Title: Metabolites detected in colon contents of mice with DSS-induced colitis (positive-ion LC-MS)

Acute colitis was induced in male ICR mice with 2% dextran sulfate sodium (DSS) in drinking water for a week, and some animals were also dosed orally with lily polysaccharides, a plant polysaccharide fraction studied as a microbiota-modulating treatment. Colon contents were extracted with cold methanol and analysed by untargeted reverse-phase LC-MS in positive-ion mode. The list gathers the compounds annotated across all animals, whether treated or not.

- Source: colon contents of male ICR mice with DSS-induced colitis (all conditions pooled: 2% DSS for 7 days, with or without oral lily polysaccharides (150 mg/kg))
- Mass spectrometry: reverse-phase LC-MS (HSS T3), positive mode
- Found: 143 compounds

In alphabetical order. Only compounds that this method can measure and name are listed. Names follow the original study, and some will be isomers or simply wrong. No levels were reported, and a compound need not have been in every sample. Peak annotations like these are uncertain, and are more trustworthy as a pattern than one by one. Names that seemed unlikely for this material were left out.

2'-Deoxyinosine; 3,12-Dihydroxy-7-oxocholanoic acid; 3-Hydroxy-12-ketolithocholic acid; 3-Hydroxy-7,12-dioxocholanoic acid; 4-Guanidinobutanoic acid; 4-Pyridoxic acid; Ala-Ile; Ala-Leu; Ala-Met; Ala-Pro; Ala-Trp; Ala-Tyr; Anthranilic acid; Arg-Ile; Arginine; Asn-Phe; Asn-Pro; Asp-Ile; Asp-Lys; Asp-Phe; Asp-Pro; Aspartic acid; Biotin; CAR 18:0; Carnitine; Choline.
Citrulline; Creatine; Creatinine; Cytidine; Cytosine; Deoxyadenosine; Deoxyguanosine; Dimethylarginine; gamma-Glu-Leu; gamma-Glu-Met; gamma-Glu-Phe; gamma-Glu-Tyr; Gln-Ile; Gln-Phe; Gln-Pro; Gln-Trp; Glu-Ile; Glu-Leu; Glu-Thr; Glu-Trp; Glu-Tyr; Glu-Val; Glutamic acid; Glutamine; Gly-Leu; Gly-Met.
Gly-Phe; Gly-Pro; Gly-Thr; Gly-Trp; Gly-Tyr; Gly-Val; Glycitein; Guanine; Guanosine; His-Ile; His-Pro; Histamine; Histidine; Hypoxanthine; Ile-Arg; Ile-Asn; Ile-Asp; Ile-Gln; Ile-Glu; Ile-Ile; Ile-Leu; Ile-Met; Ile-Thr; Ile-Trp; Ile-Tyr; Indole-3-acetic acid.
Inosine; Isovalerylglycine; Leu-Asn; Leu-Asp; Leu-Pro; LPC 16:1; LPC 18:1; LPC 18:2; LPC 20:3; LPC O-16:0; LPC O-18:0; LPE 18:1; Lys-Gly; Lys-Leu; Met-Pro; Methionine sulfoxide; MG 18:2; N-Acetylalanine; N-Acetylglutamic acid; N-Acetylneuraminic acid; N8-Acetylspermidine; Oleamide; Pantothenic acid; PC 16:0_18:2; Phe-Leu; Phe-Lys.
Phe-Pro; Phe-Val; Phytosphingosine; Pro-Leu; Pro-Pro; Pro-Trp; Proline; Pyridoxal; Ser-Leu; Ser-Phe; Ser-Tyr; Ser-Val; Serine; SM 34:1;O2; Sphingosine; Taurocholic acid; Taurodeoxycholic acid; Thiamine; Thr-Phe; Thr-Pro; Thr-Thr; Thr-Trp; Threonine; Thymine; Trp-Leu; Trp-Pro.
Trp-Val; Tryptophan; Tyr-Phe; Tyr-Val; Urobilin; Val-Leu; Val-Phe; Val-Pro; Val-Thr; Val-Trp; Val-Val; Valine; Xanthurenic acid.

Short peptides make up a large part of the list, which fits the digestion of dietary and host protein in the colon lumen. N8-acetylspermidine, an acetylated polyamine that gut bacteria and host cells can both produce, is among the annotated compounds. Keto and oxo bile acids such as 3-hydroxy-12-ketolithocholic acid point to bacterial modification of host bile acids, and glycitein comes from soy in the diet.